== Metabolites in primary ER+ breast tumours from patients (rows 1–286 of 572) ==

Surgical samples of primary oestrogen-receptor-positive breast tumours from patients were profiled by untargeted LC-MS/MS. They serve as a reference for comparison with xenografts grown from bone metastases.

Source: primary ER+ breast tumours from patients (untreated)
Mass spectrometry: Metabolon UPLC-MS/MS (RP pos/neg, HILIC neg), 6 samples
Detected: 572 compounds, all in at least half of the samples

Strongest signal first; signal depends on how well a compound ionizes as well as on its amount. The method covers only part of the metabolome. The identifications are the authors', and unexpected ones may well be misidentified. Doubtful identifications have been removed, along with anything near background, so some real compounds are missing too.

1. Creatine
2. Glutamic acid
3. Leucine
4. Proline
5. Choline
6. Isoleucine
7. Glutamine
8. Palmitic acid
9. Valine
10. CAR 2:0
11. Arginine
12. Phenylalanine
13. Stearic acid
14. Oleic acid or Vaccenic acid
15. Lysine
16. Alanine
17. PC 16:0_18:1
18. Carnitine
19. Methionine
20. Betaine
21. Lactic acid
22. Threonine
23. SM 34:1;O2
24. Aspartic acid
25. Nicotinamide
26. PC 16:0_18:2
27. PC 18:0_18:1
28. Phosphocholine
29. PC 18:0_18:2 (tentative)
30. Creatinine
31. Glycerophosphocholine
32. PC 16:0_20:4
33. Guanine
34. Serine
35. PC 18:0_20:4
36. SM 18:1;O2/24:1 or SM 18:2;O2/24:0 (tentative)
37. Glycine
38. Linoleic acid
39. Tyrosine
40. Asparagine
41. Taurine
42. Histamine
43. Cer 18:1;O2/16:0
44. alpha-Tocopherol
45. Uridine
46. PS 18:0_18:1
47. Tryptophan
48. CAR 4:0
49. PC 16:0_16:1 (tentative)
50. Hypoxanthine
51. PC 16:0_16:0
52. trans-4-Hydroxyproline
53. CAR 16:0
54. CAR 18:1
55. Thioproline
56. myo-Inositol
57. 5-Aminovaleric acid betaine
58. PE 18:0_20:4
59. PC 18:1_18:1
60. Threonic acid
61. PE 18:0_18:1
62. Succinic acid
63. Palmitoleic acid
64. Glutathione
65. PE P-16:0/20:4 (tentative)
66. Stachydrine
67. Urea
68. Myristic acid
69. Deoxycarnitine
70. PE 18:0_18:2 (tentative)
71. PE P-16:0/18:1 (tentative)
72. PE 18:1_18:1
73. Citrulline
74. Glutathione disulfide
75. SM 18:0;O2/16:0 (tentative)
76. PE P-18:0/20:4 (tentative)
77. Capric acid
78. 1-Methylhistamine
79. PS 18:0_18:2
80. ADMA or SDMA
81. PE 16:0_18:1
82. CAR 4:0;OH
83. HexCer 18:1;O2/16:0
84. CAR 18:0
85. Heme
86. PI 18:0_20:4
87. Cholesterol
88. CAR 3:0
89. SM 18:1;O2/22:0 (tentative)
90. Caprylic acid
91. SM 42:3;O2 (tentative)
92. Citric acid
93. Methyl phosphate
94. Pyroglutamic acid
95. Pantothenic acid
96. PC 16:0_18:0
97. Glyceric acid
98. FA 20:1
99. 1-Methylnicotinamide
100. SM 18:1;O2/14:0 or SM 16:1;O2/16:0 (tentative)
101. PC P-16:0/18:1 (tentative)
102. PC 16:0_22:6
103. SM 38:1;O2 (tentative)
104. PE 18:1_18:2 (tentative)
105. CAR 16:1 (tentative)
106. SM 18:1;O2/18:0
107. CAR 20:1 (tentative)
108. SM 18:1;O2/24:0
109. Fumaric acid
110. PE 18:1_20:4 (tentative)
111. Ergothioneine
112. AMP
113. Cysteine
114. Ornithine
115. Sphingosine
116. Adenosine
117. 3-Methylhistidine
118. CAR 14:0
119. 3-Hydroxybutyric acid
120. Mannitol or Sorbitol
121. beta-Citrylglutamic acid
122. SM 18:1;O2/22:1 or SM 18:2;O2/22:0 or SM 16:1;O2/24:1 (tentative)
123. SM 18:2;O2/16:0 or SM 18:1;O2/16:1 (tentative)
124. PC 18:2_18:2
125. PC 14:0_16:0
126. Histidine
127. N,N-Dimethyl-Pro-Pro
128. Uric acid
129. Lauric acid
130. Hypotaurine
131. Glucose
132. PC P-16:0/16:0 (tentative)
133. Trigonelline
134. Ascorbic acid
135. LPC 16:0
136. SM 33:1;O2 (tentative)
137. CAR 18:2 (tentative)
138. Cysteine-glutathione disulfide
139. PC P-16:0/20:4 (tentative)
140. PE P-18:0/18:1
141. PC P-16:0/18:2 (tentative)
142. PE P-16:0/18:2 (tentative)
143. Erythronic acid (tentative)
144. Heptadecanoic acid
145. PE 16:0_20:4 (tentative)
146. FA 20:2
147. N,N,N-Trimethyl-alanylproline betaine
148. beta-Alanine
149. Guanidoacetic acid
150. PC 18:2_20:4 (tentative)
151. Pipecolic acid
152. PS 18:0_20:4
153. Oxalic acid
154. Benzoic acid
155. N6-Methyllysine
156. FA 20:3
157. SM 35:1;O2
158. gamma-Tocopherol or beta-Tocopherol
159. SM 41:2;O2 (tentative)
160. Pentadecanoic acid
161. Xanthine
162. LPI 18:0
163. PS 16:0_18:1
164. LPE 18:0
165. p-Cresol sulfate
166. SM 18:1;O2/23:0 (tentative)
167. PC 18:0_22:6
168. 2-Hydroxybutyric acid or 2-Hydroxyisobutyric acid
169. Cytidine
170. Sulfate (tentative)
171. LPC 18:0
172. MG 16:0
173. Cer 18:0;O2/16:0
174. FA 22:4
175. FA 22:5
176. Mead acid
177. N-Acetylmethionine
178. CAR 5:0
179. Spermidine
180. gamma-Glu-Gln
181. Uracil
182. CAR 14:1 (tentative)
183. Cer 42:3;O2 (tentative)
184. Trimethylamine N-oxide
185. 3-Phosphoglyceric acid
186. MG 18:1
187. N-Acetylaspartylglutamic acid
188. 2-Hydroxypalmitic acid
189. Ophthalmic acid
190. FA 18:3
191. Spermine
192. Pro-Hyp
193. PI 18:0_18:1 (tentative)
194. Cer 18:2;O2/16:0 (tentative)
195. N6,N6-Dimethyllysine — found in 5 of 6
196. CAR 20:2 (tentative)
197. Arachidic acid
198. Cer 32:1;O2 (tentative)
199. N6,N6,N6-Trimethyllysine
200. PC 18:1_22:6 (tentative)
201. gamma-Glu-Glu
202. Adenine
203. Cer 18:1;O2/18:0 (tentative)
204. LPC 18:1
205. 4-Hydroxyphenyllactic acid
206. HexCer 18:1;O2/24:1 (tentative)
207. PI 18:0_18:2
208. SM 18:1;O2/16:0;O (tentative)
209. N-Monomethylarginine
210. FA 22:1
211. Kynurenine
212. PI 18:1_20:4 (tentative)
213. LPE 18:1
214. Dimethylglycine
215. Bilirubin
216. 3-Aminoisobutyric acid
217. 2-Hydroxy-3-methylbutyric acid
218. CAR 17:0 (tentative)
219. N-Acetylserine
220. Acetylglycine
221. 1-Methyl-4-imidazoleacetic acid
222. LacCer 18:1;O2/16:0
223. Cystine
224. FA 17:1
225. SM 39:1;O2 (tentative)
226. S-Adenosylhomocysteine
227. CAR 18:1;OH
228. 3-Hydroxyisovalerylcarnitine
229. Phytosphingosine
230. 5'-Methylthioadenosine
231. CAR 20:0 (tentative)
232. CAR 22:1 (tentative)
233. N-Methylproline
234. CAR 12:0
235. Sphinganine
236. PI 16:0_18:1 (tentative)
237. Malonic acid
238. PE 18:0_22:6 (tentative)
239. 1,5-Anhydroglucitol
240. EPA
241. CAR 16:0;OH
242. LPE P-16:0 (tentative)
243. SM 36:0;O2 (tentative)
244. S-Methylcysteine sulfoxide
245. SM 18:1;O2/18:1 or SM 18:2;O2/18:0
246. Methionine sulfoxide
247. Ethylmalonic acid
248. FA 19:1
249. S-Methylcysteine
250. C-Glycosyltryptophan
251. PI 16:0_20:4 (tentative)
252. CAR 6:0
253. LPE 16:0
254. LPG 18:1 (tentative)
255. 2-Oxoglutaric acid
256. PC 14:0_20:4 (tentative)
257. Galactosylhydroxylysine
258. Cer 18:2;O2/18:0 (tentative)
259. Hippuric acid
260. CAR 15:0 (tentative)
261. HexCer 18:1;O2/22:0 (tentative)
262. LPE 18:0 (tentative)
263. N-Acetylputrescine
264. Phosphoenolpyruvic acid
265. PE 16:0_22:6 (tentative)
266. CAR 20:4
267. N-Acetylthreonine
268. CAR 22:2 (tentative)
269. Cer 18:2;O2/22:0 (tentative)
270. N-Acetylglucosamine or N-Acetylgalactosamine
271. Sphingadienine
272. LPE P-18:0 (tentative)
273. FA 12:1
274. Pyruvic acid
275. Nicotinamide riboside
276. PG 16:0_18:1
277. GMP
278. Cer 40:2;O2 (tentative)
279. N,N-Dimethylalanine — found in 3 of 6
280. LPI 20:4 (tentative)
281. MG 18:2
282. CAR 20:3 (tentative)
283. Imidazoleacetic acid — found in 5 of 6
284. NAD+
285. PE 18:2_18:2 (tentative)
286. PE 18:1_22:6 (tentative)

Creatine tops the list, followed by glutamate, leucine, proline and choline. Long-chain fatty acids and phosphatidylcholines rank high; the fatty acids may partly come from adipocytes in breast tissue as well as from tumour cells. Each sample comes from a different patient, so individual variation is part of the profile.